PC 20:4_20:4

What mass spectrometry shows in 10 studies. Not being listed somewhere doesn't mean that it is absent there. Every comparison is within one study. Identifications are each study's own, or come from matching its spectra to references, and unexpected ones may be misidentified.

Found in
* blood plasma (Homo sapiens): 2 studies
* liver (Mus musculus): 2 studies
* blood (Homo sapiens): 1 study
* blood serum (Homo sapiens): 1 study
* gingiva (Homo sapiens): 1 study
* breast cancer cell lines (Homo sapiens): 1 study
* testis (Mus musculus): 1 study
* retina (Mus musculus): 1 study

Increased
* beta-mercaptoethanol plus IKE vs IKE alone (24 h), in human SU-DHL-6 diffuse large B cell lymphoma cells: 2.3× (n=3)

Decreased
* 500 nM IKE vs DMSO (24 h), in human SU-DHL-6 diffuse large B cell lymphoma cells: 2.7× (n=3)
* 1 µM IKE vs DMSO (24 h), in human SU-DHL-6 diffuse large B cell lymphoma cells: 4.7× (n=3)